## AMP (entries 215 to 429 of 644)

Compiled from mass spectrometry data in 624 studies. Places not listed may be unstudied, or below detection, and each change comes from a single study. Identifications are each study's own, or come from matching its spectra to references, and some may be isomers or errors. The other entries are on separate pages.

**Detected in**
- THLE-2 cells (Homo sapiens) [1 study]
- RPTEC/TERT1 cells (Homo sapiens) [1 study]
- left atrial appendage (Homo sapiens) [1 study]
- monocytes (Homo sapiens) [1 study]
- CD14+ monocytes (Homo sapiens) [1 study]
- thrombus (Homo sapiens) [1 study]
- adipose tissue (Homo sapiens) [1 study]
- skin fibroblasts (Homo sapiens) [1 study]
- tear fluid (Homo sapiens) [1 study]
- seminal plasma (Homo sapiens) [1 study]
- platelets (Homo sapiens) [1 study]
- glioma cells (Homo sapiens) [1 study]
- pluripotent stem cells (Homo sapiens) [1 study]
- definitive endoderm (Homo sapiens) [1 study]
- kidney (Homo sapiens) [1 study]
- biliary organoids (Homo sapiens) [1 study]
- Hep3B cells (Homo sapiens) [1 study]
- podocytes (Homo sapiens) [1 study]
- SH-SY5Y cells (Homo sapiens) [1 study]
- gastric cancer cell lines (Homo sapiens) [1 study]
- AGS cells (Homo sapiens with Helicobacter pylori) [1 study]
- AGS cells (Homo sapiens with Helicobacter pylori with Latilactobacillus sakei) [1 study]
- AGS cells (Homo sapiens) [1 study]
- iPSC-derived neurons (Homo sapiens) [1 study]
- breast (Homo sapiens) [1 study]
- Ramos cells (Homo sapiens) [1 study]
- ARPE-19 cells (Homo sapiens) [1 study]
- B cells (Homo sapiens) [1 study]
- B cells (Homo sapiens with Human gammaherpesvirus 4) [1 study]
- PC-3M cells (Homo sapiens) [1 study]
- ciPTEC cells (Homo sapiens) [1 study]
- Calu-3 cells (Homo sapiens) [1 study]
- skin (Homo sapiens) [1 study]
- HEK293T cells (Homo sapiens) [1 study]
- patient-derived xenograft tumor (Homo sapiens with Mus musculus) [1 study]
- breast tumor (Homo sapiens) [1 study]
- sputum (Homo sapiens) [1 study]
- leukocytes (Homo sapiens) [1 study]
- embryonic stem cells (Homo sapiens) [1 study]
- U-87 MG cells (Homo sapiens) [1 study]
- U-373MG cells (Homo sapiens) [1 study]
- MIA PaCa-2 cells (Homo sapiens) [1 study]
- uterine fluid (Homo sapiens) [1 study]
- SCC13 cells (Homo sapiens) [1 study]
- semen (Homo sapiens) [1 study]
- MCF-7 cells (Homo sapiens) [1 study]
- HSC-3 cells (Homo sapiens) [1 study]
- ciPTEC-14.4 cells (Homo sapiens) [1 study]
- NCI-H295R cells (Homo sapiens) [1 study]
- activated T cells (Homo sapiens) [1 study]
- small cell lung cancer cells (Homo sapiens) [1 study]
- Lu-139 xenograft tumor (Homo sapiens with Mus musculus) [1 study]
- xenograft tumor (Homo sapiens with Mus musculus) [1 study]
- glioblastoma xenograft (Homo sapiens with Mus musculus) [1 study]
- nasal mucus (Homo sapiens) [1 study]
- neuroepithelial stem cells (Homo sapiens) [1 study]
- H9 embryonic stem cells (Homo sapiens) [1 study]
- MOLT-16 cells (Homo sapiens) [1 study]
- regulatory T cells (Homo sapiens) [1 study]
- ascending aorta (Homo sapiens) [1 study]
- colorectum (Homo sapiens) [1 study]
- OVCAR-8 cells (Homo sapiens) [1 study]
- 786-O cells (Homo sapiens) [1 study]
- in vitro-differentiated adipocytes (Homo sapiens) [1 study]
- pancreas (Homo sapiens) [1 study]
- Panc 10.05 cells (Homo sapiens) [1 study]
- ISE6 cells (Ixodes scapularis) [1 study]
- ISE6 cells (Ixodes scapularis with Anaplasma phagocytophilum) [1 study]
- ISE6 cells (Ixodes scapularis with Borrelia burgdorferi) [1 study]
- ISE6 cells (Ixodes scapularis with Rickettsia buchneri) [1 study]
- leaf (Kandelia obovata) [1 study]
- mycelium (Kitasatospora aureofaciens) [1 study]
- cultured cells (Lactiplantibacillus plantarum) [1 study]
- fermented milk (Lactococcus lactis with Bos taurus) [1 study]
- whey (Lactococcus lactis with Bos taurus) [1 study]
- shoot (Lavandula angustifolia) [1 study]
- bud (Lycium barbarum) [1 study]
- forewing (Lycorma delicatula) [1 study]
- anterior insular cortex (Macaca fascicularis) [1 study]
- parietal cortex (Macaca fascicularis) [1 study]
- primary visual cortex (Macaca fascicularis) [1 study]
- colon (Macaca fascicularis) [1 study]
- hemolymph (Macrobrachium rosenbergii) [1 study]
- feces (Manis javanica with Manis pentadactyla) [1 study]
- seed (Medicago truncatula) [1 study]
- cultured cells (Mesorhizobium metallidurans) [1 study]
- cultured cells (Mesotaenium endlicherianum) [1 study]
- cultured cells (Micromonas pusilla) [1 study]
- acute myeloid leukemia cells (Mus musculus) [1 study]
- bone marrow mesenchymal stromal cells (Mus musculus) [1 study]
- glioblastoma (Mus musculus) [1 study]
- RAW264.7 cells (Mus musculus) [1 study]
- duodenal contents (Mus musculus) [1 study]
- jejunal contents (Mus musculus) [1 study]
- ileal contents (Mus musculus) [1 study]
- enthesis interstitial fluid (Mus musculus) [1 study]
- brown adipocytes (Mus musculus) [1 study]
- sperm (Mus musculus) [1 study]
- hematopoietic stem cells (Mus musculus) [1 study]
- blood (Mus musculus) [1 study]
- B16 cells (Mus musculus) [1 study]
- C2C12 cells (Mus musculus) [1 study]
- femur (Mus musculus) [1 study]
- heart left ventricle (Mus musculus) [1 study]
- group 2 innate lymphoid cells (Mus musculus) [1 study]
- jejunum (Mus musculus) [1 study]
- medial prefrontal cortex (Mus musculus) [1 study]
- BV-2 cells (Mus musculus) [1 study]
- frontal lobe (Mus musculus) [1 study]
- feces (Mus musculus with Limosilactobacillus fermentum) [1 study]
- MSIE cells (Mus musculus) [1 study]
- MC3T3-E1 cells (Mus musculus) [1 study]
- left ventricle (Mus musculus) [1 study]
- mammary epithelial organoids (Mus musculus) [1 study]
- colorectal tumor (Mus musculus) [1 study]
- subcutaneous adipose tissue (Mus musculus) [1 study]
- lung (Mus musculus) [1 study]
- proximal tubular epithelial cells (Mus musculus) [1 study]
- J2 macrophages (Mus musculus) [1 study]
- J2 macrophages (Mus musculus with Cowpox virus) [1 study]
- intestinal contents (Mus musculus with Escherichia coli) [1 study]
- lens (Mus musculus) [1 study]
- lens fiber cells (Mus musculus) [1 study]
- epididymal white adipose tissue (Mus musculus) [1 study]
- visceral white adipose tissue (Mus musculus) [1 study]
- CD8-positive T cells (Mus musculus) [1 study]
- embryonic stem cells (Mus musculus) [1 study]
- prostate (Mus musculus) [1 study]
- fetal serum (Mus musculus) [1 study]
- immortalized bone marrow-derived macrophages (Mus musculus) [1 study]
- entorhinal cortex (Mus musculus) [1 study]
- primary visual cortex (Mus musculus) [1 study]
- glioma (Mus musculus) [1 study]
- induced renal tubular epithelial cells (Mus musculus) [1 study]
- mIMCD-3 cells (Mus musculus) [1 study]
- peritoneal macrophages (Mus musculus) [1 study]
- renal cortex (Mus musculus) [1 study]
- renal medulla (Mus musculus) [1 study]
- macrophages (Mus musculus) [1 study]
- striatum (Mus musculus) [1 study]
- bone marrow stromal cells (Mus musculus) [1 study]
- bone marrow monocytes (Mus musculus) [1 study]
- post-larva (Mytilus edulis) [1 study]
- leaf (Nicotiana benthamiana) [1 study]
- leaf (Nicotiana tabacum with Bacillus velezensis) [1 study]
- cultured cells (Nostoc sp.) [1 study]
- longissimus dorsi muscle (Oryctolagus cuniculus) [1 study]
- abdominal aorta (Oryctolagus cuniculus) [1 study]
- grain (Oryza sativa) [1 study]
- rumen fluid (Ovis aries) [1 study]
- milk (Ovis aries) [1 study]
- feces (Panthera tigris altaica) [1 study]
- rhizome (Paris fargesii) [1 study]
- rhizome (Paris forrestii) [1 study]
- rhizome (Paris polyphylla) [1 study]
- rhizome (Paris polyphylla var. yunnanensis) [1 study]
- cultured cells (Pelagibacterales bacterium LSUCC0261) [1 study]
- root (Peucedanum praeruptorum) [1 study]
- stem (Peucedanum praeruptorum) [1 study]
- leaf (Peucedanum praeruptorum) [1 study]
- flower (Peucedanum praeruptorum) [1 study]
- fruit (Peucedanum praeruptorum) [1 study]
- leaf (Piper sarmentosum) [1 study]
- flower (Piper sarmentosum) [1 study]
- fruit (Piper sarmentosum) [1 study]
- root (Piper sarmentosum) [1 study]
- stem (Piper sarmentosum) [1 study]
- leaf (Pisum sativum) [1 study]
- fruiting body (Pleurotus geesteranus) [1 study]
- phloem (Populus tremula) [1 study]
- cambium (Populus tremula) [1 study]
- expanding xylem (Populus tremula) [1 study]
- mature xylem (Populus tremula) [1 study]
- cultured cells (Proteus mirabilis) [1 study]
- root (Prunus mume with Prunus persica) [1 study]
- root (Prunus mume) [1 study]
- stem (Prunus mume) [1 study]
- stem (Prunus mume with Prunus persica) [1 study]
- cultured cells (Pseudo-nitzschia multistriata) [1 study]
- cultured cells (Pseudomonas protegens) [1 study]
- cultured cells (Pseudomonas umsongensis) [1 study]
- cultured cells (Raphidocelis subcapitata) [1 study]
- colon (Rattus norvegicus) [1 study]
- esophagus (Rattus norvegicus) [1 study]
- kidney (Rattus norvegicus) [1 study]
- myocardium (Rattus norvegicus) [1 study]
- trigeminal nucleus caudalis (Rattus norvegicus) [1 study]
- left ventricle (Rattus norvegicus) [1 study]
- INS-1 cells (Rattus norvegicus) [1 study]
- CTX TNA2 cells (Rattus norvegicus) [1 study]
- NRK-49F cells (Rattus norvegicus) [1 study]
- feces (Rhinolophus ferrumequinum) [1 study]
- cultured cells (Ruegeria pomeroyi) [1 study]
- flower (Salix songarica) [1 study]
- leaf (Salix songarica) [1 study]
- gill (Scapharca subcrenata) [1 study]
- leaf (Solanum habrochaites) [1 study]
- glandular trichome (Solanum habrochaites) [1 study]
- fruit (Solanum lycopersicum) [1 study]
- leaf (Solanum lycopersicum) [1 study]
- glandular trichome (Solanum lycopersicum) [1 study]
- leaf (Solanum tuberosum) [1 study]
- shoot (Solanum tuberosum) [1 study]
- cultured cells (Streptococcus pneumoniae) [1 study]
- cultured cells (Streptococcus pyogenes) [1 study]
- cultured cells (Streptomyces virginiae) [1 study]
- embryo (Strongylocentrotus purpuratus) [1 study]
- immature Sertoli cells (Sus scrofa) [1 study]
- oocytes (Sus scrofa) [1 study]
- feces (Sus scrofa) [1 study]
- cervix (Sus scrofa) [1 study]
- endometrium (Sus scrofa) [1 study]
- jejunum (Sus scrofa) [1 study]
- liver (Sus scrofa) [1 study]
- sausage (Sus scrofa) [1 study]